CL 74:10

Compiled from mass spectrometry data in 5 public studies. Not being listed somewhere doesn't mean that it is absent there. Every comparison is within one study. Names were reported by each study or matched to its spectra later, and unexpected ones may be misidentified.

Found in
- heart left ventricle (Homo sapiens): 1 study
- skin fibroblasts (Homo sapiens): 1 study
- esophageal squamous cell carcinoma cells (Homo sapiens): 1 study
- gastrocnemius muscle (Mus musculus): 1 study
- heart (Mus musculus): 1 study
- RAW264.7 cells (Mus musculus): 1 study

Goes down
- heart of mice | Taz knockout vs wild type, both on control chow | 9× (n=6)
- human skin fibroblasts | Barth syndrome (tafazzin-deficient) vs control fibroblasts | quantified only in control (n=3)